**Metabolites detected on-line in whole fermentation broth of a succinate-producing Escherichia coli strain**

Undiluted broth, cells and medium together, was pumped automatically from a 5 L bioreactor every 5 minutes and injected straight into a high-resolution mass spectrometer, with no chromatography. The industrial strain derives from E. coli NZN111, which lacks pyruvate-formate lyase (pflB) and lactate dehydrogenase (ldhA). These deletions block two competing fermentation routes from pyruvate. The run covers an aerobic biomass growth phase followed by an anaerobic succinate production phase, and the samples from the whole run are pooled here.

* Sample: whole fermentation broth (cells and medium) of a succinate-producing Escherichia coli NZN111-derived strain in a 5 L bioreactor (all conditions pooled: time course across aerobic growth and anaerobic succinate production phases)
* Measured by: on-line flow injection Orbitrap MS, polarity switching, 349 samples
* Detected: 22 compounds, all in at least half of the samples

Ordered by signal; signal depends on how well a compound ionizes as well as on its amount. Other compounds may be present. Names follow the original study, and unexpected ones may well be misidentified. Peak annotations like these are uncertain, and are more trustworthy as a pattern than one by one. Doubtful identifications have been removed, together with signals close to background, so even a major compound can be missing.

rank	compound
1	Pyruvic acid
2	2,3-Dihydroxyisovaleric acid
3	Succinic acid
4	3-Methyl-2-oxobutanoic acid
5	2,3-Dihydroxy-3-methylvaleric acid
6	Inosine
7	Ketoleucine
8	Xanthine
9	Glucose 6-phosphate
10	2-Isopropylmalic acid
11	2-Aceto-2-hydroxybutanoic acid
12	2,3-Dihydroxybenzoic acid
13	Sedoheptulose 7-phosphate
14	Pantothenic acid
15	Orotidine
16	2-Deoxyribose 5-phosphate
17	Valine
18	Phenylpyruvic acid
19	4-Hydroxyphenylpyruvic acid
20	Glucose
21	8-Amino-7-oxononanoic acid
22	Ala-Ala

The top signals are the pyruvate and succinate tied to the engineered fermentation, together with intermediates of branched-chain amino acid synthesis (2,3-dihydroxyisovalerate, 3-methyl-2-oxobutanoate and 2,3-dihydroxy-3-methylvalerate) that build up in the broth. The 349 samples are repeated time points from one fermentation run, not independent replicates. Because samples are sprayed without separation, isomers share a signal, and intensities depend strongly on how well each compound ionizes. That helps explain why glucose, the main carbon source, ranks low.